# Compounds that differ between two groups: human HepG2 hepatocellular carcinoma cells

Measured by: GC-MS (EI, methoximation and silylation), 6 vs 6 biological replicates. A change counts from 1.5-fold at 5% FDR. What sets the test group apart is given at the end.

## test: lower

| name | fold change |
| --- | --- |
| Citric acid | 10× |
| Aspartic acid | 8× |
| AMP | 6× |
| Malic acid | 5.8× |
| Pantothenic acid | 4.8× |
| Putrescine | 4.7× |
| Taurine | 4.5× |
| Tyrosine | 4.5× |
| Threonine | 4.2× |
| Alanine | 4× |
| Valine | 3.5× |
| Tryptophan | 2.9× |
| Cysteine | 2.7× |
| Phenylalanine | 2.7× |
| Glycine | 2.6× |
| Leucine | 2.4× |
| Adenine | 2.2× |

The comparison: 2.5 mM metformin vs untreated (48 h), both in 5 mM glucose. HepG2 hepatocellular carcinoma cells in 5 mM glucose DMEM were exposed to 2.5 mM metformin for 48 h and compared with untreated cells. At this dose metformin slows proliferation without cytotoxicity. It acts by inhibiting mitochondrial complex I. Intracellular metabolites were profiled by GC-MS, with each sample scaled to its total signal.

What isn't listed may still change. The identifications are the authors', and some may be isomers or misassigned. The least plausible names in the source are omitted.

Many compounds are lower after two days of treatment. These include the TCA-cycle acids citric and malic acid, aspartic acid, pantothenic acid, AMP, putrescine and a range of essential and non-essential amino acids. Because each sample is scaled to its total signal, these are shifts in relative composition. Treated cultures also grow more slowly, which can change cell density between the groups.